# Amino acids, carnitines and phospholipids in plasma of seropositive, parasite-negative residents of a sleeping sickness area (positive ion mode)

Heparin plasma was obtained from people in a Trypanosoma brucei gambiense endemic area of Angola who tested positive serologically but in whom no parasites could be found. They served as controls in a study of sleeping sickness. After several years of frozen storage, extracts were analysed by hydrophilic-interaction LC-MS in positive ion mode, and names are putative annotations.

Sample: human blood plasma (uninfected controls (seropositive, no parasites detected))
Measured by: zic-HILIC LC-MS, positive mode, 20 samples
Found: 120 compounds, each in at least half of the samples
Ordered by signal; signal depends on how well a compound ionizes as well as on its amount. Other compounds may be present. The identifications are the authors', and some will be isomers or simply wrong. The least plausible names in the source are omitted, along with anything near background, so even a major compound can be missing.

rank	compound	seen in
1	Carnitine	20/20
2	Leucine	20/20
3	Choline	20/20
4	LPC 16:0	19/20
5	Uric acid	19/20
6	Phenylalanine	20/20
7	CAR 2:0	20/20
8	Proline	20/20
9	Valine	20/20
10	Glutamine	20/20
11	Tryptophan	20/20
12	Arginine	20/20
13	LPC 18:0	19/20
14	SM 18:1;O2/16:0	20/20
15	Creatine	20/20
16	LPC 18:2	19/20
17	Pipecolic acid	20/20
18	Tyrosine	20/20
19	Methionine	20/20
20	Deoxycarnitine	20/20
21	Hypoxanthine	20/20
22	PC 16:0_22:6	20/20
23	Glutamic acid	20/20
24	Taurine	20/20
25	LPC 18:1	19/20
26	Alanine	20/20
27	Histidine	20/20
28	Lysine	20/20
29	Threonine	20/20
30	PC 18:1_18:1	20/20
31	Ornithine	20/20
32	PC 16:0_22:5	20/20
33	PC 16:0_22:4	20/20
34	CAR 3:0	19/20
35	LPC 20:4	19/20
36	PC 18:0_22:6	20/20
37	Linoleic acid	20/20
38	Bilirubin	16/20
39	CAR 4:0	20/20
40	Xanthine	19/20
41	LPC 16:1	19/20
42	Guanidoacetic acid	19/20
43	Kynurenine	20/20
44	LPC 22:6	19/20
45	Serine	20/20
46	2-Methylbutyrylcarnitine	20/20
47	SM 18:1;O2/18:0	20/20
48	Methylimidazoleacetic acid	20/20
49	PC P-18:1/18:2	19/20
50	PC 14:0_18:1	19/20
51	SM 18:1;O2/18:1	19/20
52	1-Methylnicotinamide	19/20
53	Glycine	20/20
54	LPE 16:0	20/20
55	LPC 17:0	19/20
56	SM 18:1;O2/14:0	19/20
57	PE 20:4/P-18:1	19/20
58	LPC O-16:0	19/20
59	LPE 18:0	19/20
60	Glycochenodeoxycholic acid	19/20
61	LPC P-16:0	19/20
62	LPE 18:2	19/20
63	N1-Methyl-2-pyridone-5-carboxamide	20/20
64	PE 16:0_22:6	19/20
65	PC 16:0_16:0	20/20
66	Phenylacetylglutamine	19/20
67	LPE 22:6	19/20
68	SM 18:2;O2/24:1	20/20
69	3-Methylhistidine	20/20
70	PC P-18:1_20:4	19/20
71	PC 18:1_22:6	20/20
72	PE P-16:0/22:6	19/20
73	LPC 14:0	19/20
74	Pseudouridine	20/20
75	LPE 20:4	19/20
76	CAR 10:1	19/20
77	CAR 16:0	19/20
78	LPC O-18:1	19/20
79	CAR 8:0	19/20
80	SM 33:1;O2	19/20
81	Asparagine	19/20
82	Acetylglycine	20/20
83	SM 18:1;O2/22:1	20/20
84	CAR 18:1	19/20
85	Aspartic acid	19/20
86	CAR 10:0	19/20
87	PE P-18:0/20:4	19/20
88	LPE 18:1	19/20
89	Citrulline	19/20
90	Hippuric acid	19/20
91	CAR 18:2	19/20
92	Caffeine	18/20
93	N6,N6,N6-Trimethyllysine	19/20
94	Cystine	20/20
95	Uridine	20/20
96	SM 18:1;O2/20:0	19/20
97	Glutarylcarnitine	19/20
98	CAR 6:0	20/20
99	PC 16:0_P-18:1	19/20
100	LPC 22:5	19/20
101	Cer 18:1;O2/16:0	19/20
102	gamma-Glu-Ala	19/20
103	gamma-Glu-Ile	19/20
104	Docosahexaenoic acid	19/20
105	N-Monomethylarginine	19/20
106	Allantoin	19/20
107	Acetaminophen glucuronide	10/20
108	PC 14:0_18:2	19/20
109	N-Acetylarginine	20/20
110	N1-Acetylspermidine	19/20
111	1-Methyladenosine	19/20
112	N-Acetylalanine	20/20
113	LPC 20:1	19/20
114	PC 16:0/P-18:0	19/20
115	Theophylline	13/20
116	PC 14:0_16:0	19/20
117	N6-Acetyllysine	20/20
118	5-Hydroxytryptophan	20/20
119	7-Methylxanthine	12/20
120	Pantothenic acid	20/20

Carnitine, leucine, choline and lysophosphatidylcholines are among the strongest signals, together with acylcarnitines, sphingomyelins and diacyl phosphatidylcholines rich in docosahexaenoic acid. Caffeine, theophylline and acetaminophen glucuronide reflect diet and medication.